Title: Belgian endive chicons of variety Vintor: four versus two weeks of forcing at 16 °C

Roots of the Belgian endive (Cichorium intybus) variety Vintor were forced in darkness at 16 °C for four or two weeks. Start dates were staggered so that all chicons were harvested the same day, and the inner leaves were then extracted in mildly acidified water. Chicory bitterness comes from sesquiterpene lactones present free, as 15-glycosides and as 15-oxalyl esters.

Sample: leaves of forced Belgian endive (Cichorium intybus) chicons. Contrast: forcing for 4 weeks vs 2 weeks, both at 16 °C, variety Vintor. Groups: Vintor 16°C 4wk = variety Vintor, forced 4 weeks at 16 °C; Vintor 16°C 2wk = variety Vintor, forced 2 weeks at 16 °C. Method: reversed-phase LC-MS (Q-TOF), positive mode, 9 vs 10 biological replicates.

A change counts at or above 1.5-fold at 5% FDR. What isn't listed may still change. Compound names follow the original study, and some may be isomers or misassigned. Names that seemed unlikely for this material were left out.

Of 17 compounds compared, 4 were higher and 5 lower in “Vintor 16°C 4wk” than in “Vintor 16°C 2wk”.

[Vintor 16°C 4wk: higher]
Metabolite,Fold change
"1,3-Dicaffeoylquinic acid",4.7×
"11,13-Dihydrolactucin 15-glycoside",3.3×
8-Deoxylactucin 15-glycoside,3.1×
"11,13-Dihydro-8-deoxylactucin 15-glycoside",2.2×

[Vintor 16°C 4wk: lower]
Molecule,Fold change
Tryptophan,2.4×
8-Deoxylactucin 15-oxalate,1.9×
"11,13-Dihydro-8-deoxylactucin 15-oxalate",1.6×
"11,13-Dihydro-8-deoxylactucin",1.6×
"11,13-Dihydrolactucopicrin 15-oxalate",1.5×

Longer forcing shifts the lactones towards their 15-glycosides, three of which rise two- to threefold. Several 15-oxalates and free 11,13-dihydro-8-deoxylactucin decline. Tryptophan also falls, and the dicaffeoylquinic acid of tentative isomer rises.